# HexCer 18:1;O2/22:0

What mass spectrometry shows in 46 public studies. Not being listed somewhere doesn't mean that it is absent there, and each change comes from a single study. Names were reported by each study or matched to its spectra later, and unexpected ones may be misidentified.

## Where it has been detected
- blood plasma (Homo sapiens) | 4 studies
- blood serum (Homo sapiens) | 4 studies
- HCT116 cells (Homo sapiens) | 2 studies
- heart (Mus musculus) | 2 studies
- liver (Mus musculus) | 2 studies
- brain (Mus musculus) | 2 studies
- blood (Homo sapiens) | 1 study
- HEK293T cells (Homo sapiens) | 1 study
- colorectal tumor (Homo sapiens) | 1 study
- LIM1215 cells (Homo sapiens) | 1 study
- NCI-H460 cells (Homo sapiens) | 1 study
- HEC-1-B cells (Homo sapiens) | 1 study
- breast milk (Homo sapiens) | 1 study
- N/TERT-1 cells (Homo sapiens) | 1 study
- cortical organoids (Homo sapiens) | 1 study
- meningioma (Homo sapiens) | 1 study
- AGS cells (Homo sapiens) | 1 study
- AGS cells (Homo sapiens with Human gammaherpesvirus 4) | 1 study
- OVCAR-8 cells (Homo sapiens) | 1 study
- 786-O cells (Homo sapiens) | 1 study
- cerebral cortex (Homo sapiens) | 1 study
- breast cancer cell lines (Homo sapiens) | 1 study
- EO771 cells (Mus musculus) | 1 study
- cancer-associated adipocytes (Mus musculus) | 1 study
- spleen B cells (Mus musculus) | 1 study
- skin (Mus musculus) | 1 study
- inguinal white adipose tissue (Mus musculus) | 1 study
- colon (Mus musculus) | 1 study
- C2C12 cells (Mus musculus) | 1 study
- hepatocytes (Mus musculus) | 1 study
- milk (Mus musculus) | 1 study
- blood serum (Mus musculus) | 1 study
- colon contents (Mus musculus) | 1 study
- colon contents (Mus musculus with Toxoplasma gondii) | 1 study
- CD8-positive T cells (Mus musculus) | 1 study
- kidney (Mus musculus) | 1 study
- bone marrow-derived megakaryocytes (Mus musculus) | 1 study
- cerebral cortex (Mus musculus) | 1 study
- hippocampus (Mus musculus) | 1 study
- liver (Sus scrofa) | 1 study

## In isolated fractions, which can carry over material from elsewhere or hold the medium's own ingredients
- Huh7 cells, Golgi apparatus (Homo sapiens) | 1 study

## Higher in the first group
- C6-ceramide vs DMSO, uninfected cells — human AGS gastric carcinoma cells — 5.3× (n=3)
- C6-ceramide vs DMSO, EBV-infected cells — human AGS gastric carcinoma cells — 8.2× (n=3)
- 24 weeks vs 4 weeks of age — brains of C57BL/6J mice — 2.3× (n=8)
- 32 weeks vs 4 weeks of age — brains of C57BL/6J mice — 2.6× (n=8)
- 48 h activation vs naive (0 h) — splenic CD8+ T cells from 8-week-old C57BL/6J mice, cultured in vitro — 2.1× (n=3)
- SGMS1 knockout vs wild type — Golgi fractions isolated from human Huh7 hepatoma cells — 2.2× (n=5)
- ischemia-reperfusion injury (45 days) vs uninjured, aged mice — kidneys of male C57BL/6J mice — 2.4× (n=3)
- grade II (atypical) vs grade I (benign) meningioma — human meningioma tumour tissue — 1.5× (n=16)

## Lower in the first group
- Epstein-Barr virus infected vs uninfected, both untreated — human AGS gastric carcinoma cells — 2.1× (n=3)
- moderate vs mild COVID-19 — serum of hospitalized COVID-19 patients — 1.8× (n=16)
- palmitoleic acid (5 µM, 2 days) vs DMSO — mouse EO771 breast cancer cells — 1.7× (n=3)
- ECI2 overexpression vs negative control vector — human HCT116 colorectal cancer cells — 4.5× (n=3)
- Acaca deficiency vs control, day 8 after LCMV infection — donor T follicular helper cells sorted from spleens of mouse recipients 8 days after LCMV infection — 2.2× (n=4)